**Red blood cell fraction compared with plasma in human blood (positive-mode HILIC LC-MS)**

Blood drawn four times within a day from one healthy adult was separated by a gentle low-speed centrifugation into a red blood cell pellet and a plasma supernatant, and both were quenched in cold methanol. Polar metabolites were then measured by hydrophilic-interaction LC-MS. Red cells have no nucleus or mitochondria and rely on glycolysis and the pentose phosphate pathway, keeping high levels of ATP, NADPH and glutathione to resist oxidative damage.

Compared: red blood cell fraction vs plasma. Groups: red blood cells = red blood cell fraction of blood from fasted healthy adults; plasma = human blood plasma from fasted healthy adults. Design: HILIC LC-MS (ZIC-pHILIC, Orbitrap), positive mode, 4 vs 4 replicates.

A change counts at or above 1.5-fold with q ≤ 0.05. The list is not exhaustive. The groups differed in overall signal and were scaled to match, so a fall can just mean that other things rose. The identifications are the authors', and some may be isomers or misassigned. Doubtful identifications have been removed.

Of 69 compounds compared, 29 were higher and 11 lower in “red blood cells” than in “plasma”.

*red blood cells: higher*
compound	fold	replicates agreeing
NADP+	4300-fold	4/4
Glutathione disulfide	1200-fold	4/4
S-Adenosylhomocysteine	970-fold	4/4
S-Methylergothioneine	270-fold	4/4
NADPH	190-fold	4/4
Ophthalmic acid	180-fold	4/4
IMP	110-fold	4/4
NAD+	86-fold	4/4
Ergothioneine	65-fold	4/4
ATP	52-fold	4/4
ADP	42-fold	4/4
NADH	39-fold	4/4
AMP	34-fold	4/4
Hercynine	31-fold	4/4
N-Acetylglucosamine	23-fold	4/4
S-Adenosylmethionine	18-fold	4/4
Nicotinamide	16-fold	4/4
GDP-glucose	12-fold	4/4
Phenylalanine betaine	7.1-fold	4/4
Trimethyllysine	4.1-fold	4/4
Hypaphorine	3.9-fold	4/4
CAR 3:0	3.5-fold	4/4
3-Carboxypropyl trimethylammonium	3.4-fold	4/4
Stachydrine	3-fold	4/4
CAR 2:0	2.7-fold	4/4
CAR 14:0	2.7-fold	4/4
Adenine	2.3-fold	4/4
Pantothenic acid	2-fold	4/4
Phosphocreatine	1.8-fold	4/4

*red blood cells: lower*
molecule	fold	replicates agreeing
Adenosine	23-fold	4/4
N-Acetylarginine	2.9-fold	4/4
Kynurenine	2.5-fold	4/4
CAR 10:0	2.4-fold	4/4
CAR 8:0	2.2-fold	4/4
Tryptophan	2.1-fold	4/4
CAR 12:0	2-fold	4/4
Dimethyllysine	2-fold	4/4
Hippuric acid	1.9-fold	4/4
Glutamine	1.8-fold	4/4
Arginine	1.7-fold	4/4

The red cell side is dominated by intracellular cofactors and antioxidants: NADP+, NADPH, NAD+, NADH, ATP, ADP, AMP, glutathione disulfide, ophthalmic acid, ergothioneine and its methylated relatives. Plasma is higher in adenosine, tryptophan, kynurenine, glutamine, arginine and medium-chain acylcarnitines. The 120 x g spin leaves platelets largely in the plasma fraction and white cells in the pellet, so neither fraction is pure. The four replicates are repeat draws from a single donor.